## AMP (entries 1 to 214 of 644)

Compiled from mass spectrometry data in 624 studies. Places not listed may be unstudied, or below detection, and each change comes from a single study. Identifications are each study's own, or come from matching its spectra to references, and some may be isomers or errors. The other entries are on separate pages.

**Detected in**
- liver (Mus musculus) [35 studies]
- blood plasma (Homo sapiens) [22 studies]
- blood serum (Mus musculus) [18 studies]
- feces (Mus musculus) [14 studies]
- feces (Homo sapiens) [11 studies]
- blood plasma (Mus musculus) [11 studies]
- heart (Mus musculus) [10 studies]
- brain (Mus musculus) [10 studies]
- blood (Homo sapiens) [8 studies]
- cecal contents (Mus musculus) [8 studies]
- cultured cells (Staphylococcus aureus) [8 studies]
- cultured cells (Escherichia coli) [7 studies]
- blood serum (Homo sapiens) [7 studies]
- rumen fluid (Bos taurus) [6 studies]
- cultured cells (Saccharomyces cerevisiae) [6 studies]
- kidney (Mus musculus) [5 studies]
- leaf (Arabidopsis thaliana) [4 studies]
- hippocampus (Mus musculus) [4 studies]
- liver (Rattus norvegicus) [4 studies]
- cultured cells (Salmonella enterica) [4 studies]
- cultured cells (Schizosaccharomyces pombe) [4 studies]
- blood serum (Sus scrofa) [4 studies]
- leaf (Arabidopsis thaliana with Pseudomonas syringae) [3 studies]
- head (Drosophila melanogaster) [3 studies]
- saliva (Homo sapiens) [3 studies]
- HepG2 cells (Homo sapiens) [3 studies]
- red blood cells (Homo sapiens) [3 studies]
- cerebral cortex (Mus musculus) [3 studies]
- bone marrow-derived dendritic cells (Mus musculus) [3 studies]
- colon contents (Mus musculus) [3 studies]
- colon (Mus musculus) [3 studies]
- intestinal contents (Mus musculus) [3 studies]
- gastrocnemius muscle (Mus musculus) [3 studies]
- bone marrow-derived macrophages (Mus musculus) [3 studies]
- longissimus dorsi muscle (Ovis aries) [3 studies]
- bloodstream form (Trypanosoma brucei) [3 studies]
- cultured cells (Bacillus siamensis) [2 studies]
- feces (Bos taurus) [2 studies]
- leaf (Camellia sinensis) [2 studies]
- cultured cells (Candida glabrata) [2 studies]
- seed (Chenopodium quinoa) [2 studies]
- cultured cells (Chlamydomonas reinhardtii) [2 studies]
- cultured cells (Chlorella sp.) [2 studies]
- intestinal contents (Cyprinus carpio) [2 studies]
- liver (Eleutheronema tetradactylum) [2 studies]
- cecal contents (Gallus gallus) [2 studies]
- HEK293 cells (Homo sapiens) [2 studies]
- liver (Homo sapiens) [2 studies]
- colon (Homo sapiens) [2 studies]
- A549 cells (Homo sapiens) [2 studies]
- urine (Homo sapiens) [2 studies]
- Jurkat cells (Homo sapiens) [2 studies]
- breast milk (Homo sapiens) [2 studies]
- THP-1 cells (Homo sapiens) [2 studies]
- cultured cells (Klebsiella pneumoniae) [2 studies]
- cultured cells (Komagataella phaffii) [2 studies]
- promastigotes (Leishmania donovani) [2 studies]
- cultured cells (Microcystis aeruginosa) [2 studies]
- testis (Mus musculus) [2 studies]
- placenta (Mus musculus) [2 studies]
- stomach (Mus musculus) [2 studies]
- tumor-associated macrophages (Mus musculus) [2 studies]
- hepatocellular carcinoma (Mus musculus) [2 studies]
- skeletal muscle (Mus musculus) [2 studies]
- liver tumor (Mus musculus) [2 studies]
- quadriceps muscle (Mus musculus) [2 studies]
- embryonic fibroblasts (Mus musculus) [2 studies]
- cultured cells (Mycobacterium tuberculosis) [2 studies]
- liver (Oncorhynchus mykiss) [2 studies]
- cultured cells (Prochlorococcus marinus) [2 studies]
- cultured cells (Pseudomonas aeruginosa) [2 studies]
- blood plasma (Rattus norvegicus) [2 studies]
- cecal contents (Rattus norvegicus) [2 studies]
- blood serum (Rattus norvegicus) [2 studies]
- feces (Rattus norvegicus) [2 studies]
- heart (Sus scrofa) [2 studies]
- biceps femoris muscle (Sus scrofa) [2 studies]
- blood plasma (Sus scrofa) [2 studies]
- Sertoli cells (Sus scrofa) [2 studies]
- cultured cells (Thalassiosira pseudonana) [2 studies]
- leaf (Vitis vinifera) [2 studies]
- whey (Acetobacter fabarum with Lactococcus lactis with Bos taurus) [1 study]
- whey (Acetobacter ghanensis with Lactococcus lactis with Bos taurus) [1 study]
- cultured cells (Acidithiobacillus ferrooxidans) [1 study]
- salivary gland (Aedes aegypti) [1 study]
- skin (Ahaetulla prasina) [1 study]
- cultured cells (Alexandrium pacificum) [1 study]
- seed (Amaranthus caudatus) [1 study]
- leaf (Amaranthus cruentus) [1 study]
- seed (Amaranthus cruentus) [1 study]
- leaf (Amaranthus hypochondriacus) [1 study]
- seed (Amaranthus hypochondriacus) [1 study]
- jejunal contents (Anas platyrhynchos) [1 study]
- embryo (Anopheles gambiae) [1 study]
- hindgut (Apis mellifera) [1 study]
- abdomen (Apis mellifera) [1 study]
- hemolymph (Apis mellifera) [1 study]
- leaf (Arabidopsis lyrata) [1 study]
- root (Arabidopsis thaliana) [1 study]
- leaf (Arabidopsis thaliana with Botrytis cinerea) [1 study]
- shoot (Arabidopsis thaliana) [1 study]
- leaf (Arachis hypogaea) [1 study]
- mycelium (Aspergillus fumigatus) [1 study]
- polyp (Aurelia coerulea) [1 study]
- polyp (Aurelia coerulea with Bacillus paramycoides) [1 study]
- fruiting body (Auricularia heimuer) [1 study]
- cultured cells (Auxenochlorella pyrenoidosa) [1 study]
- coelomic fluid (Azumapecten farreri) [1 study]
- taproot (Beta vulgaris) [1 study]
- brain (Bombus terrestris) [1 study]
- hemolymph (Bombus terrestris) [1 study]
- whole organism (Bombyx mori) [1 study]
- Malpighian tubules (Bombyx mori) [1 study]
- whole larva (Bombyx mori) [1 study]
- jejunum (Bos grunniens) [1 study]
- jejunum (Bos grunniens with Escherichia coli) [1 study]
- jejunum (Bos grunniens with Escherichia coli with Pediococcus pentosaceus) [1 study]
- liver (Bos taurus) [1 study]
- rumen epithelium (Bos taurus) [1 study]
- MDBK cells (Bos taurus) [1 study]
- rectal contents (Bos taurus) [1 study]
- colostrum (Bos taurus) [1 study]
- milk (Bos taurus) [1 study]
- mammary gland (Bos taurus) [1 study]
- blood serum (Bos taurus) [1 study]
- L4/young adult (Caenorhabditis elegans) [1 study]
- copepodite (Calanus helgolandicus with Calanus finmarchicus) [1 study]
- tea infusion (Camellia sinensis) [1 study]
- cultured cells (Candida albicans) [1 study]
- cultured cells (Candidatus Fonsibacter ubiquis) [1 study]
- ovary (Canis lupus familiaris) [1 study]
- inflorescence (Cannabis sativa) [1 study]
- semen (Capra hircus) [1 study]
- skeletal muscle (Capra hircus) [1 study]
- testis (Capra hircus) [1 study]
- rectal contents (Capra hircus) [1 study]
- rumen fluid (Capra hircus) [1 study]
- milk (Capra hircus) [1 study]
- ovary (Capra hircus) [1 study]
- uterus (Capra hircus) [1 study]
- shoot apical meristem (Carica papaya) [1 study]
- cultured cells (Caulobacter vibrioides) [1 study]
- cultured cells (Chaetoceros affinis) [1 study]
- seed (Chenopodium album) [1 study]
- seed (Chenopodium formosanum) [1 study]
- leaf (Chimonobambusa quadrangularis) [1 study]
- cultured cells (Chlorella) [1 study]
- Vero cells (Chlorocebus aethiops) [1 study]
- cultured cells (Chromochloris zofingiensis) [1 study]
- cultured cells (Comamonas testosteroni) [1 study]
- sperm (Crassostrea gigas) [1 study]
- oocytes (Crassostrea gigas) [1 study]
- CHO cells (Cricetulus griseus) [1 study]
- hindgut (Cyprinus carpio) [1 study]
- hindgut (Cyprinus carpio with Aeromonas hydrophila) [1 study]
- xylem (Dalbergia odorifera) [1 study]
- larva (Danio rerio) [1 study]
- larva (Danio rerio with Streptococcus pneumoniae) [1 study]
- embryo (Danio rerio) [1 study]
- mycelium (Diaporthe nobilis with Bacillus velezensis) [1 study]
- bulbil (Dioscorea polystachya) [1 study]
- carcass (Drosophila melanogaster) [1 study]
- whole body (Drosophila melanogaster) [1 study]
- muscle (Drosophila melanogaster) [1 study]
- brain (Eleutheronema tetradactylum) [1 study]
- intestine (Eleutheronema tetradactylum) [1 study]
- epidermis (Epinephelus fuscoguttatus x Epinephelus lanceolatus) [1 study]
- floral nectar (Eriobotrya japonica) [1 study]
- honey (Eriobotrya japonica) [1 study]
- hepatopancreas (Eriocheir sinensis) [1 study]
- cultured cells (Euglena gracilis) [1 study]
- feces (Felis catus) [1 study]
- cultured cells (Fistulifera pelliculosa) [1 study]
- fruit (Fragaria x ananassa) [1 study]
- mycelium (Fusarium oxysporum) [1 study]
- lung (Gallus gallus) [1 study]
- lung (Gallus gallus with Avian orthoavulavirus 1) [1 study]
- blood serum (Gallus gallus) [1 study]
- liver (Gallus gallus) [1 study]
- subcutaneous adipose tissue (Gallus gallus domesticus) [1 study]
- tuber (Gastrodia elata with Heyndrickxia coagulans) [1 study]
- cultured cells (Gephyrocapsa oceanica) [1 study]
- trophozoites (Giardia duodenalis) [1 study]
- trophozoites (Giardia duodenalis with Giardia lamblia virus) [1 study]
- leaf (Ginkgo biloba) [1 study]
- mycelium (Glomerella cingulata) [1 study]
- root (Glycine max) [1 study]
- seed (Glycine max) [1 study]
- cultured cells (Helicobacter pylori) [1 study]
- cultured cells (Heterosigma akashiwo) [1 study]
- erythroblasts (Homo sapiens) [1 study]
- SiHa cells (Homo sapiens) [1 study]
- Ect1/E6E7 cells (Homo sapiens) [1 study]
- heart (Homo sapiens) [1 study]
- HONE-1 cells (Homo sapiens) [1 study]
- HL-60 cells (Homo sapiens) [1 study]
- T47D cells (Homo sapiens) [1 study]
- HAP1 cells (Homo sapiens) [1 study]
- fibroblasts (Homo sapiens) [1 study]
- colorectal tumor (Homo sapiens) [1 study]
- carotid atherosclerotic plaque (Homo sapiens) [1 study]
- NCI-H28 cells (Homo sapiens) [1 study]
- vaginal secretion (Homo sapiens) [1 study]
- vagina (Homo sapiens) [1 study]
- MDA-MB-231 cells (Homo sapiens) [1 study]
- brain organoids (Homo sapiens) [1 study]
- HCT116 cells (Homo sapiens) [1 study]
- Huh7 cells (Homo sapiens) [1 study]
- H1792 cells (Homo sapiens) [1 study]
- colostrum (Homo sapiens) [1 study]
- U2OS cells (Homo sapiens) [1 study]
- dried blood spot (Homo sapiens) [1 study]
- stomach (Homo sapiens) [1 study]
- diabetic foot ulcer (Homo sapiens with Staphylococcus aureus) [1 study]